MGDG 34:3

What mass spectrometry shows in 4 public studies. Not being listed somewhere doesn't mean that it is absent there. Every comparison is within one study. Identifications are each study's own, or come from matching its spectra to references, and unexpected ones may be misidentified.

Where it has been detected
- seedling (Arabidopsis thaliana); 1 study
- cultured cells (Chaetoceros tenuissimus); 1 study
- leaf (Solanum lycopersicum); 1 study
- fruit pericarp (Solanum lycopersicum); 1 study
- ocean water column (microbial community); 1 study